# Metabolites of cultured bloodstream-form Trypanosoma brucei under DMSO vehicle

Bloodstream-form Trypanosoma brucei brucei, the parasite behind African sleeping sickness, were grown in a simplified culture medium. They were exposed to the DMSO vehicle alone for 5 hours, then rapidly chilled, washed and extracted for hydrophilic-interaction LC-MS. These cultures serve as the untreated reference for a study of the anti-trypanosomal compound OXPA.

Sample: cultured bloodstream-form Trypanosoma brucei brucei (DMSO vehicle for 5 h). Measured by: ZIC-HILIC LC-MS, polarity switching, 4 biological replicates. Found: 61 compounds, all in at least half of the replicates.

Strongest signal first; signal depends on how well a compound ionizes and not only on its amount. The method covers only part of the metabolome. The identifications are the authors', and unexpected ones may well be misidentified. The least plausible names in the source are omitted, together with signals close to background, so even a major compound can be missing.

  Phosphocholine
  Glutamine
  Choline
  Carnitine
  Glycerol 3-phosphate
  CAR 2:0
  Malic acid
  Glutamic acid
  Succinic acid
  Nicotinamide
  Cer 18:1;O2/16:0
  UDP-glucose
  Cystine
  Adenine
  Oleic acid
  Glycerophosphocholine
  3-Phosphoglyceric acid
  Phenylpyruvic acid
  Ornithine
  Glycerophosphoinositol
  LPC 16:0
  Glucose 6-phosphate
  Arachidonic acid
  ADP
  Linoleic acid
  Docosahexaenoic acid
  Mannose
  myo-Inositol
  PI 36:1
  Cer 18:1;O2/18:0
  Guanine
  CDP-choline
  Adenosine
  Uracil
  Pseudouridine
  AMP
  UMP
  4-Hydroxyphenyllactic acid
  Phosphate
  FA 22:4
  Glyceraldehyde 3-phosphate
  LPE 18:0
  GDP
  N-Acetylglucosamine
  Ribose 5-phosphate
  Sphinganine
  GDP-mannose
  Ribose
  CDP-ethanolamine
  Thymidine
  Thiamine
  GMP
  Histidine
  LPE 16:0
  1-Pyrroline-5-carboxylic acid
  Orotic acid
  Deoxyuridine
  CMP
  Riboflavin
  Sedoheptulose 7-phosphate
  6-Phosphogluconic acid

Choline-related metabolites such as phosphocholine, choline, glycerophosphocholine and CDP-choline are prominent, reflecting the parasite's active phosphatidylcholine synthesis. Phenylpyruvic acid and 4-hydroxyphenyllactic acid are products of aromatic amino acid transamination, a well-known feature of bloodstream trypanosomes. Polyunsaturated fatty acids such as arachidonic and docosahexaenoic acid are likely taken up from serum lipids rather than made by the parasite.